## Aminomalonic acid

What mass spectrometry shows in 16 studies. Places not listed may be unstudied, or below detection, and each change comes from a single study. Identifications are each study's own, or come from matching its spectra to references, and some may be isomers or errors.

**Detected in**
• blood serum (Homo sapiens) | 2 studies
• feces (Homo sapiens) | 2 studies
• red blood cells (Homo sapiens) | 1 study
• urine (Homo sapiens) | 1 study
• saliva (Homo sapiens) | 1 study
• neuroepithelial stem cells (Homo sapiens) | 1 study
• blood plasma (Homo sapiens) | 1 study
• blood serum (Mus musculus) | 1 study
• urine (Mus musculus) | 1 study
• embryonic fibroblasts (Mus musculus) | 1 study
• induced renal tubular epithelial cells (Mus musculus) | 1 study
• mIMCD-3 cells (Mus musculus) | 1 study
• kidney (Mus musculus) | 1 study
• liver (Mus musculus) | 1 study
• kidney (Rattus norvegicus) | 1 study
• cultured cells (Staphylococcus aureus) | 1 study

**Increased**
• Kelch13 depletion vs parental TIR1, both 36 h auxin, in Toxoplasma gondii RH tachyzoites grown in human foreskin fibroblasts and harvested at room temperature: 2.2-fold (n=5)